== TG 18:3_30:0 ==

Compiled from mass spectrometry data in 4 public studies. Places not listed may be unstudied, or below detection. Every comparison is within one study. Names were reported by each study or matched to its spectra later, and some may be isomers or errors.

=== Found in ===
blood serum (Homo sapiens) — 1 study
blood plasma (Homo sapiens) — 1 study
breast cancer cell lines (Homo sapiens) — 1 study
EO771 cells (Mus musculus) — 1 study

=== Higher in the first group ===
6-month convalescence vs acute COVID-19, in EDTA blood plasma of adults: 2.6× (n=117)

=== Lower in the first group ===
acute COVID-19 (at hospital admission) vs healthy controls, in EDTA blood plasma of adults: 1.8× (n=28)